Title: PC 16:0_18:0

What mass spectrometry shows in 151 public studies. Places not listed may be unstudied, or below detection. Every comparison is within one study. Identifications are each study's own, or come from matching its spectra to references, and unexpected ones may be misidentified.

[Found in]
blood plasma (Homo sapiens): 14 studies
blood serum (Homo sapiens): 11 studies
blood serum (Mus musculus): 9 studies
liver (Mus musculus): 6 studies
feces (Homo sapiens): 5 studies
brain (Mus musculus): 4 studies
heart (Mus musculus): 4 studies
breast milk (Homo sapiens): 3 studies
gastrocnemius muscle (Mus musculus): 3 studies
cultured cells (Candida albicans): 2 studies
head (Drosophila melanogaster): 2 studies
blood serum (Gallus gallus): 2 studies
HCT116 cells (Homo sapiens): 2 studies
striatum (Mus musculus): 2 studies
colon (Mus musculus): 2 studies
blood plasma (Mus musculus): 2 studies
cerebral cortex (Mus musculus): 2 studies
quadriceps muscle (Mus musculus): 2 studies
grain (Oryza sativa): 2 studies
seed (Amaranthus cruentus): 1 study
seed (Amaranthus hypochondriacus): 1 study
lung (Canis lupus familiaris): 1 study
lung (Canis lupus familiaris with Toxocara canis): 1 study
kidney marrow (Danio rerio): 1 study
whole adult (Drosophila melanogaster): 1 study
whole body (Drosophila melanogaster): 1 study
feces (Felis catus): 1 study
HEK293 cells (Homo sapiens): 1 study
blood (Homo sapiens): 1 study
nasal cavity (Homo sapiens): 1 study
HL-60 cells (Homo sapiens): 1 study
HEK293T cells (Homo sapiens): 1 study
iPSC-derived brain organoids (Homo sapiens): 1 study
colostrum (Homo sapiens): 1 study
breast cancer xenograft (Homo sapiens with Mus musculus): 1 study
breast cancer xenograft (Homo sapiens with Mus musculus with Gallus gallus): 1 study
LIM1215 cells (Homo sapiens): 1 study
diabetic foot ulcer (Homo sapiens with Staphylococcus aureus): 1 study
HEC-1-B cells (Homo sapiens): 1 study
N/TERT-1 cells (Homo sapiens): 1 study
SH-SY5Y cells (Homo sapiens): 1 study
gastric cancer cell lines (Homo sapiens): 1 study
bronchial epithelial lining fluid (Homo sapiens): 1 study
sputum (Homo sapiens): 1 study
Ramos cells (Homo sapiens): 1 study
saliva (Homo sapiens): 1 study
urine (Homo sapiens): 1 study
B cells (Homo sapiens): 1 study
B cells (Homo sapiens with Human gammaherpesvirus 4): 1 study
PC-3M cells (Homo sapiens): 1 study
skin (Homo sapiens): 1 study
patient-derived xenograft tumor (Homo sapiens with Mus musculus): 1 study
breast tumor (Homo sapiens): 1 study
meconium (Homo sapiens): 1 study
leukocytes (Homo sapiens): 1 study
HepaRG cells (Homo sapiens): 1 study
red blood cells (Homo sapiens): 1 study
gingiva (Homo sapiens): 1 study
meningioma (Homo sapiens): 1 study
MCF-7 cells (Homo sapiens): 1 study
MDA-MB-231 cells (Homo sapiens): 1 study
HepG2 cells (Homo sapiens): 1 study
glioblastoma xenograft (Homo sapiens with Mus musculus): 1 study
OVCAR-8 cells (Homo sapiens): 1 study
corpus callosum (Homo sapiens): 1 study
PANC-1 cells (Homo sapiens): 1 study
SW1990 cells (Homo sapiens): 1 study
pancreas (Homo sapiens): 1 study
Panc 10.05 cells (Homo sapiens): 1 study
breast cancer cell lines (Homo sapiens): 1 study
EO771 cells (Mus musculus): 1 study
cancer-associated adipocytes (Mus musculus): 1 study
heart left ventricle (Mus musculus): 1 study
bone marrow-derived osteoclasts (Mus musculus): 1 study
BV-2 cells (Mus musculus): 1 study
skin wound (Mus musculus): 1 study
spleen B cells (Mus musculus): 1 study
skin (Mus musculus): 1 study
tear fluid (Mus musculus): 1 study
MSIE cells (Mus musculus): 1 study
cecal contents (Mus musculus): 1 study
hepatocytes (Mus musculus): 1 study
intestinal contents (Mus musculus): 1 study
milk (Mus musculus): 1 study
liver tumor (Mus musculus): 1 study
colorectal tumor (Mus musculus): 1 study
colon contents (Mus musculus): 1 study
colon contents (Mus musculus with Toxoplasma gondii): 1 study
lung (Mus musculus): 1 study
lens (Mus musculus): 1 study
lens fiber cells (Mus musculus): 1 study
epididymal white adipose tissue (Mus musculus): 1 study
skeletal muscle (Mus musculus): 1 study
visceral white adipose tissue (Mus musculus): 1 study
CD8-positive T cells (Mus musculus): 1 study
embryonic stem cells (Mus musculus): 1 study
prostate (Mus musculus): 1 study
placenta (Mus musculus): 1 study
fetal serum (Mus musculus): 1 study
kidney (Mus musculus): 1 study
embryonic fibroblasts (Mus musculus): 1 study
testis (Mus musculus): 1 study
macrophages (Mus musculus): 1 study
retina (Mus musculus): 1 study
hippocampus (Mus musculus): 1 study
alveolar macrophages (Mus musculus): 1 study
feces (Mus musculus): 1 study
skeletal muscle satellite cells (Ovis aries): 1 study
left ventricle (Papio anubis): 1 study
cecal content (Rattus norvegicus): 1 study
blood serum (Rattus norvegicus): 1 study
feces (Rattus norvegicus): 1 study
blood plasma (Rattus norvegicus): 1 study
cardiomyocytes (Rattus norvegicus): 1 study
blood serum (Sus scrofa): 1 study
backfat (Sus scrofa): 1 study
heart (Sus scrofa): 1 study
liver (Sus scrofa): 1 study
larva (Tenebrio molitor): 1 study
blubber (Tursiops truncatus): 1 study

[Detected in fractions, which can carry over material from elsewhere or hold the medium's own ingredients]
Huh7 cells, Golgi apparatus (Homo sapiens): 1 study
PANC-1 cells, culture medium (Homo sapiens): 1 study
brain, synaptic vesicles (Mus musculus): 1 study
brain, crude synaptosomal fraction (Rattus norvegicus): 1 study
brain, synaptosomes (Rattus norvegicus): 1 study
brain, synaptic junctions (Rattus norvegicus): 1 study

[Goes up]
alcohol-induced ONFH stage III/IV vs healthy controls [blood plasma of adult humans]: 2.5x (n=13)
high-fat diet vs control diet, both wild type [blood serum of 24-week-old FVB mice]: 1.5x (n=6)
high-fat diet vs control diet, both Hi-MYC [blood serum of 24-week-old FVB mice]: 1.6x (n=6)
48 h activation vs naive (0 h) [splenic CD8+ T cells from 8-week-old C57BL/6J mice, cultured in vitro]: 2.1x (n=3)
antibiotic treatment vs untreated [feces of female C57BL/6J mice]: 4.4x (n=8)
tetracycline vs saline [liver of male ICR mice]: 2.5x (n=7)
female vs male, both XY sex chromosomes [liver of mice]: 1.5x (n=11)
chronic venous ulcer edge vs unwounded skin [skin biopsies from the lower leg of older human adults]: 2.2x (n=9)

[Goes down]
diabetic kidney disease vs controls [fasting blood serum from adults]: 2.4x (n=8)
calorie restriction (fasted overnight) vs ad libitum feeding (not fasted) [blood serum of 87-week-old female C57BL/6J mice]: 1.6x (n=8)
calorie restriction in two meals (fasted overnight) vs ad libitum feeding (not fasted) [blood serum of 87-week-old female C57BL/6J mice]: 1.5x (n=8)
postnatal day 56 vs postnatal day 21, vehicle-treated [mid-brain segment including basal ganglia of C57BL/6 mice]: 1.5x (n=6)
palmitoleic acid (5 µM, 2 days) vs DMSO [mouse EO771 breast cancer cells]: 2.1x (n=3)
ECI2 overexpression vs negative control vector [human HCT116 colorectal cancer cells]: 2.1x (n=3)
myocardial ischemia-reperfusion (infarct border zone) vs sham [left ventricular myocardium of male C57BL/6J mice]: 2x (n=8)
2 mM butyrate (2 days) vs untreated [immortalized mouse small intestinal epithelial (MSIE) cells]: 1.5x (n=4)